Title: Cer 14:1;O2/20:0

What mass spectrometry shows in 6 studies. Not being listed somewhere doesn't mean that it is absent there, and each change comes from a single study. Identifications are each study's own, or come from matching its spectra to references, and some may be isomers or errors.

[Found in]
whole body (Anopheles coluzzii with Plasmodium falciparum)	1 study
embryo (Anopheles gambiae)	1 study
wing (Bombyx mori)	1 study
whole adult (Drosophila melanogaster)	1 study
whole adult fly (Drosophila melanogaster)	1 study
larva (Thitarodes xiaojinensis)	1 study
larva (Thitarodes xiaojinensis with Ophiocordyceps sinensis)	1 study

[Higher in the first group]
22-24 h vs 4-6 h after laying, dsGFP control embryos [embryos laid by blood-fed Anopheles gambiae females]: 4-fold (n=3)
36-38 h vs 4-6 h after laying, dsGFP control embryos [embryos laid by blood-fed Anopheles gambiae females]: 2.4-fold (n=3)
ApoD2 knockout vs wild type [wings of Bombyx mori pupae at stage P3]: 1.9-fold (n=4)